Butyric acid

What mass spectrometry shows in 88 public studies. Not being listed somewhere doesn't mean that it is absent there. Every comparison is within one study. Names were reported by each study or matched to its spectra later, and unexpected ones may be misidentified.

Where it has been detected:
feces (Mus musculus) | 18 studies
feces (Homo sapiens) | 16 studies
blood plasma (Homo sapiens) | 7 studies
blood serum (Mus musculus) | 6 studies
cecal contents (Gallus gallus) | 3 studies
colon contents (Mus musculus) | 3 studies
liver (Mus musculus) | 3 studies
blood serum (Homo sapiens) | 2 studies
blood plasma (Mus musculus) | 2 studies
feces (Rattus norvegicus) | 2 studies
cecal content (Rattus norvegicus) | 2 studies
blood serum (Rattus norvegicus) | 2 studies
feces (Ailuropoda melanoleuca) | 1 study
cultured cells (Bacteria) | 1 study
jejunum (Bos grunniens) | 1 study
jejunum (Bos grunniens with Escherichia coli) | 1 study
jejunum (Bos grunniens with Escherichia coli with Pediococcus pentosaceus) | 1 study
rumen fluid (Capra hircus) | 1 study
colostrum (Homo sapiens) | 1 study
saliva (Homo sapiens) | 1 study
nasopharynx (Homo sapiens) | 1 study
sputum (Homo sapiens) | 1 study
colon (Macaca fascicularis) | 1 study
hepatocellular carcinoma (Mus musculus) | 1 study
feces (Mus musculus with Rhizopus microsporus) | 1 study
colon (Mus musculus) | 1 study
intestinal contents (Mus musculus) | 1 study
kidney (Mus musculus) | 1 study
heart (Mus musculus) | 1 study
feces (Mus musculus with Lacticaseibacillus rhamnosus with Bifidobacterium animalis with Bifidobacterium breve with Bifidobacterium longum) | 1 study
brown adipocytes (Mus musculus) | 1 study
stomach (Mus musculus) | 1 study
longissimus dorsi muscle (Oryctolagus cuniculus) | 1 study
rumen fluid (Ovis aries) | 1 study
colonic contents (Ovis aries) | 1 study
cheese (Ovis aries with Penicillium roqueforti) | 1 study
kidney (Rattus norvegicus) | 1 study
blood serum (Sus scrofa) | 1 study
feces (Sus scrofa) | 1 study
jejunum (Sus scrofa) | 1 study
heart (Sus scrofa) | 1 study
wine (Vitis vinifera with Saccharomyces cerevisiae) | 1 study
forest soil (microbial community) | 1 study

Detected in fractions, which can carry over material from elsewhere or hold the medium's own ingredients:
flower, culture medium (Dendrobium officinale) | 1 study
culture medium (Lachnospiraceae bacterium) | 1 study
cultured cells, culture medium (Lacticaseibacillus rhamnosus) | 1 study
cultured cells, culture medium (Marinobacter adhaerens) | 1 study

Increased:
podophyllotoxin (20 mg/kg/day) vs control, in serum of Sprague-Dawley rats: 3.7x (n=7)
spirulina with myricetin nanoparticles vs PBS in IBS model mice, in colon contents of 5-week-old male C57BL/6J mice: 2.2x (n=6)
ionizing radiation vs sham, in feces of mice: 2.3x (n=5)
probiotic Pro4-50 from start vs no probiotic, both with DSS colitis, in feces of C57BL/6J mice with DSS-induced colitis: 2.6x (n=7)
synbiotic 2'-FL, LNnT and B. breve M-16V vs none, both in beta-lactoglobulin-sensitized mice, in feces of female BALB/c mice: 9x (n=4)
Clostridium butyricum spores vs none, both after renal ischemia-reperfusion, in intestinal contents of mice: 2.4x (n=7)
Clostridium butyricum spores vs none, both after renal ischemia-reperfusion, in kidneys of mice: 2x (n=7)
deficit irrigation vs full irrigation of Merlot vines, in wine microvinified from Vitis vinifera cv. Merlot grapes: 2x (n=7)

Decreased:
clear cell renal cell carcinoma vs healthy volunteers, in human blood serum: 1.7x (n=10)
high vs low susceptibility to doxorubicin-induced heart failure, both doxorubicin-treated, in feces of doxorubicin-treated rats: 2.8x (n=7)
vancomycin vs saline, day 7, in feces of female C57BL/6J mice: 3400x (n=5)
levofloxacin vs saline, day 7, in feces of female C57BL/6J mice: 20x (n=5)
linezolid vs saline, day 7, in feces of female C57BL/6J mice: 500x (n=5)
doxorubicin (5 mg/kg weekly, 5 weeks) vs saline, in feces of male C57BL/6 mice: 4.6x (n=8)
podophyllotoxin (20 mg/kg/day) vs control, in colonic feces of Sprague-Dawley rats: 4.8x (n=7)
acute kidney injury vs healthy, in human feces: 6.1x (n=17)
high-fat diet vs control diet, in feces of mice: 2x (n=3)
renal ischemia-reperfusion vs sham, in intestinal contents of mice: 5.7x (n=7)
podophyllotoxin (20 mg/kg/day) vs control, in kidney of Sprague-Dawley rats: 2.2x (n=7)
renal ischemia-reperfusion vs sham, in kidneys of mice: 2.3x (n=7)